Leaf metabolite changes in wheat (Triticum aestivum cv. Alixan) 3 days after Zymoseptoria tritici inoculation

Mock-sprayed wheat plants were either inoculated with Zymoseptoria tritici spores or mock-inoculated, and third leaves were compared three days later. At this stage the hemibiotrophic fungus grows without causing visible symptoms. A targeted LC-MS panel measured amino acids, flavonoids, hormones and hydroxycinnamic acid amides.

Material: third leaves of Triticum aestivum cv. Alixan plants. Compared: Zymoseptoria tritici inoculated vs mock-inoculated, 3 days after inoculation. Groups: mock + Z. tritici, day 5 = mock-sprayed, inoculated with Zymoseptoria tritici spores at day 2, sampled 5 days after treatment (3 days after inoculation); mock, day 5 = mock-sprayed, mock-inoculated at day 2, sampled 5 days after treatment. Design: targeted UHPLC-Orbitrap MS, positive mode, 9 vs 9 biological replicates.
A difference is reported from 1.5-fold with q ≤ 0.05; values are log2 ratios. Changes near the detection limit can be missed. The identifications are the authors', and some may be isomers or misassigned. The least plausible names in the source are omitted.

Of 34 compounds tested, 18 were higher and 3 lower in “mock + Z. tritici, day 5” than in “mock, day 5”.

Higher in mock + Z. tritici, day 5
- Feruloylagmatine — +8.0, 9/9 agree
- Sinapoylagmatine — +7.3, 9/9 agree
- Caffeoylagmatine — +5.5, 9/9 agree
- Methylpipecolic acid — +5.1, 9/9 agree
- N-Caffeoylputrescine — +3.7, 9/9 agree
- Asparagine — +3.6, 9/9 agree
- Feruloylputrescine — +3.6, 9/9 agree
- Histidine — +2.7, 9/9 agree
- 4-Hydroxycinnamoylagmatine — +2.1, 9/9 agree
- Arginine — +2.1, 9/9 agree
- Lysine — +1.5, 8/9 agree
- Glutamine — +1.4, 9/9 agree
- Isoleucine — +1.1, 8/9 agree
- p-Coumaroylputrescine — +1.1, 9/9 agree
- Threonine — +1.0, 9/9 agree
- Tryptophan — +0.9, 7/9 agree
- Proline — +0.7, 7/9 agree
- Aspartic acid — +0.6, 8/9 agree

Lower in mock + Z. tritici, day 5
- Methyl jasmonate — -1.1, 8/9 agree
- Tricin — -0.9, 8/9 agree
- Methyl salicylate — -0.7, 9/9 agree

The largest increases are in agmatine conjugates of ferulic, sinapic and caffeic acid, with smaller rises in putrescine conjugates. These hydroxycinnamic acid amides are antimicrobial, cell-wall-reinforcing compounds that cereals make in response to pathogens. Methylpipecolic acid and several free amino acids also rise, while tricin, methyl jasmonate and methyl salicylate are lower.